Title: Heart lipids after four weeks of swimming versus sedentary C57BL/6J mice, positive-mode LC-MS

Hearts from C57BL/6J mice that swam for four weeks were compared with hearts from sedentary mice by reverse-phase LC-MS lipidomics in positive ion mode. Swimming training induces physiological cardiac hypertrophy. The study attributes this growth to NADPH produced by the pentose phosphate pathway enzyme G6PD.

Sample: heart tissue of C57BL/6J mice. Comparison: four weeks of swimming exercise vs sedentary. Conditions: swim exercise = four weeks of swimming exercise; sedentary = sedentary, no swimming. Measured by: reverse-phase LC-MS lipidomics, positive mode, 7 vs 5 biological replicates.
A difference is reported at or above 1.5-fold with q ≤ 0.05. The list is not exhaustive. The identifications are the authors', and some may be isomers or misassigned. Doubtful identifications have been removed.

Of 142 compounds tested, 7 were higher and 5 lower in “swim exercise” than in “sedentary”.

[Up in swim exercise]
PC O-34:2: 3.1x, 7/7 agree, q=0.0003; PE 18:1_18:2: 2x, 7/7 agree, q=0.001; PC O-32:1: 1.9x, 7/7 agree, q=0.01; PE 16:0_18:2: 1.9x, 7/7 agree, q=0.002; PE P-18:0_18:1: 1.8x, 7/7 agree, q=0.02; PE 18:0_18:2: 1.7x, 7/7 agree, q=0.002; PC O-32:0: 1.5x, 7/7 agree, q=0.02.

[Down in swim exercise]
TG 18:1_18:2_22:6: 3.9x, 7/7 agree, q=0.007; TG 18:2_22:6_22:6: 3.3x, 7/7 agree, q=0.03; TG 18:2_22:5_22:6: 2.4x, 7/7 agree, q=0.03; PI 40:6: 1.8x, 7/7 agree, q=0.02; PC O-40:6: 1.6x, 7/7 agree, q=0.04.

Ether-linked PC species (PC O-34:2, PC O-32:1, PC O-32:0), a plasmalogen PE and linoleate-containing PE are higher after swimming. Triacylglycerols carrying docosahexaenoate (22:6) are among the largest decreases. Several names give only total chain composition, so the exact acyl chains are unresolved.